== Ile-Met ==

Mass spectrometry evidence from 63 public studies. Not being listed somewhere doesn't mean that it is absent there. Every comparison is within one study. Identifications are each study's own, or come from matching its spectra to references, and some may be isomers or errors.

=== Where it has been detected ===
- feces (Mus musculus)	9 studies
- feces (Homo sapiens)	5 studies
- cecal contents (Mus musculus)	4 studies
- colon contents (Mus musculus)	4 studies
- blood serum (Mus musculus)	2 studies
- tumor-associated macrophages (Mus musculus)	2 studies
- intestinal contents (Acrossocheilus fasciatus)	1 study
- salivary gland (Aedes aegypti)	1 study
- cultured cells (Aeromonas veronii)	1 study
- cultured cells (Alexandrium pacificum)	1 study
- fruiting body (Auricularia heimuer)	1 study
- cultured cells (Bacillus siamensis)	1 study
- feces (Bos taurus)	1 study
- skeletal muscle (Capra hircus)	1 study
- rumen fluid (Capra hircus)	1 study
- seed (Chenopodium quinoa)	1 study
- pistil (Clematis)	1 study
- hindgut (Cyprinus carpio)	1 study
- hindgut (Cyprinus carpio with Aeromonas hydrophila)	1 study
- cecal contents (Gallus gallus)	1 study
- HONE-1 cells (Homo sapiens)	1 study
- diabetic foot ulcer (Homo sapiens with Staphylococcus aureus)	1 study
- saliva (Homo sapiens)	1 study
- skin fibroblasts (Homo sapiens)	1 study
- intestinal contents (Micropterus salmoides)	1 study
- hematopoietic stem cells (Mus musculus)	1 study
- heart (Mus musculus)	1 study
- heart left ventricle (Mus musculus)	1 study
- hepatocellular carcinoma (Mus musculus)	1 study
- liver (Mus musculus)	1 study
- intestinal contents (Mus musculus)	1 study
- stomach (Mus musculus)	1 study
- longissimus dorsi muscle (Oryctolagus cuniculus)	1 study
- mycelium (Penicillium italicum)	1 study
- colon (Rattus norvegicus)	1 study
- intestinal contents (Siniperca chuatsi)	1 study
- fruit (Solanum lycopersicum)	1 study
- mycelium (Verticillium dahliae)	1 study
- pasture forage (microbial community)	1 study
- fermented vegetable (microbial community with Brassica napus with Allium chrysanthum)	1 study

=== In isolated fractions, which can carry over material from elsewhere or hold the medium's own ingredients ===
- cultured cells, culture medium (Akkermansia muciniphila)	1 study
- cell suspension culture, soluble fraction (Arabidopsis thaliana)	1 study
- cultured cells, culture medium (Enterococcus faecium)	1 study
- cultured cells, culture medium (Lacticaseibacillus rhamnosus)	1 study
- cultured cells, extracellular vesicles (Shewanella oneidensis)	1 study

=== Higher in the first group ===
- LPS+OVA airway inflammation vs PBS control, females, in caecal contents of juvenile BALB/c mice: 3.6× (n=5)
- 1% mucin in drinking water (1 month) vs normal water, in feces of male C57BL/6N mice: 2.3× (n=5)

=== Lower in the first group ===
- post-cholecystectomy diarrhea vs healthy, in human stool: 2.1× (n=17)
- Hypsizygus marmoreus vs none, both on a high-fat diet, in feces of mice: 3× (n=5)
- myocardial ischemia-reperfusion (infarct border zone) vs sham, in left ventricular myocardium of male C57BL/6J mice: 1.7× (n=8)